**Serum lysophospholipids in women hospitalized with COVID-19 versus healthy women (Homo sapiens, reverse-phase positive-mode LC-MS)**

Serum from women hospitalized with confirmed SARS-CoV-2 infection, none in intensive care, was compared with serum from uninfected female healthcare workers. Reverse-phase chromatography with positive-mode mass spectrometry detects mainly lysophosphatidylcholines (LPC), lysophosphatidylethanolamines and acylcarnitines. LPCs are released from phosphatidylcholine by phospholipases and circulate largely bound to albumin.

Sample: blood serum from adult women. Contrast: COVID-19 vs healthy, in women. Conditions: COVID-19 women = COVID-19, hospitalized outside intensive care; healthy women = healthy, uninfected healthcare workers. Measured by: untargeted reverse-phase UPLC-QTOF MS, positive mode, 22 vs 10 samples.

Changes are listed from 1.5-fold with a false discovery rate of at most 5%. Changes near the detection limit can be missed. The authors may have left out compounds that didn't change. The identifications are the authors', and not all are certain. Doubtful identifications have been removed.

Of 13 compounds tested, none was higher and 1 lower in “COVID-19 women” than in “healthy women”.

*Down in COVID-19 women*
name	fold	consistent_replicates	q
LPC 14:0	1.9x	22/22	0.03

A clear change is lower LPC 14:0 in patients. A fall in serum lysophosphatidylcholines has often been linked to inflammation, but diet, medication and hospitalization may also contribute.